CMPF

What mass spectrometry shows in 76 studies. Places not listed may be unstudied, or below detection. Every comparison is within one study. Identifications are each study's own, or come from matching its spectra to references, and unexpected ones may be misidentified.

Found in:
- blood plasma (Homo sapiens); 32 studies
- blood serum (Homo sapiens); 29 studies
- urine (Homo sapiens); 5 studies
- blood serum (Mus musculus); 2 studies
- colostrum (Homo sapiens); 1 study
- blood (Homo sapiens); 1 study
- kidney (Homo sapiens); 1 study
- vitreous humor (Homo sapiens); 1 study
- bronchial epithelial lining fluid (Homo sapiens); 1 study
- sputum (Homo sapiens); 1 study
- breast milk (Homo sapiens); 1 study
- skin (Homo sapiens); 1 study
- leukocytes (Homo sapiens); 1 study
- feces (Homo sapiens); 1 study
- uterine fluid (Homo sapiens); 1 study
- follicular fluid (Homo sapiens); 1 study
- pancreas (Homo sapiens); 1 study
- fetal serum (Mus musculus); 1 study

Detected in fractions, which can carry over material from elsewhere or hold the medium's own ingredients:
- urine, extracellular vesicles (Homo sapiens); 1 study

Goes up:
- human EDTA blood plasma from adults in HLA-identical sibling stem cell transplant pairs; transplant recipients without GVHD (day 90) vs healthy sibling donors: 1.9x (n=30)
- venous blood serum of healthy adult men; natural bodybuilders vs untrained men, at rest: 3x (n=7)

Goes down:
- human blood plasma; hepatocellular carcinoma vs healthy donors: 1.9x (n=35)
- fasting blood plasma of adults in an inpatient feeding trial; ultra-processed diet vs unprocessed diet (2 weeks each, crossover): 2.1x (n=20)
- blood serum of 87-week-old female C57BL/6J mice; calorie restriction (fasted overnight) vs ad libitum feeding (not fasted): 2.4x (n=8)
- blood serum of 87-week-old female C57BL/6J mice; calorie restriction in two meals (fasted overnight) vs ad libitum feeding (not fasted): 1.8x (n=8)